## Negative-mode metabolite profile of rat lower esophagus across sham, reflux esophagitis and quercetin treatment

Male Wistar rats had either a sham laparotomy or a partial cardia muscle incision combined with partial pylorus ligation. The second procedure makes gastric and duodenal contents reflux into the esophagus and causes reflux esophagitis. After a week, operated rats received either saline or quercetin (100 mg/kg) by gavage twice daily for 14 days, and sham rats received saline. Quercetin is a dietary flavonol with antioxidant and anti-inflammatory activity. Lower esophageal tissue was then profiled by untargeted LC-MS in negative mode.

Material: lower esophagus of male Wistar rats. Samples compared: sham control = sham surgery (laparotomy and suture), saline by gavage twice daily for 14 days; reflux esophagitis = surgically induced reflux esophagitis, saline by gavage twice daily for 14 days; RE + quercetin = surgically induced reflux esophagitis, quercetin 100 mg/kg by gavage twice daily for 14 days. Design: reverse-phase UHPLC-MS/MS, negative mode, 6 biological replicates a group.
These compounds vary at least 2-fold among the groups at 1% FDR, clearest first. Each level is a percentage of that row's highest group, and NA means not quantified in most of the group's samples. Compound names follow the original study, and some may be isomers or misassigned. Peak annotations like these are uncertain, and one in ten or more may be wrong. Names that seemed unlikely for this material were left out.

| compound | sham control | reflux esophagitis | RE + quercetin |
| --- | --- | --- | --- |
| Tauro-beta-muricholic acid | 12 | 100 | 7 |
| Taurodeoxycholic acid | 16 | 100 | 15 |
| Xanthosine | 100 | 29 | 46 |
| Isocitric acid | 60 | 30 | 100 |
| GMP | 100 | 46 | 41 |
| CMP | 100 | 51 | 48 |

Tauro-beta-muricholic acid and taurodeoxycholic acid peak sharply in the untreated reflux group and are near or below sham levels with quercetin. Because reflux carries duodenal bile into the esophagus, these conjugated bile acids may partly sit on the mucosa rather than come from the tissue's own metabolism. The nucleotides xanthosine, GMP and CMP are highest in sham tissue.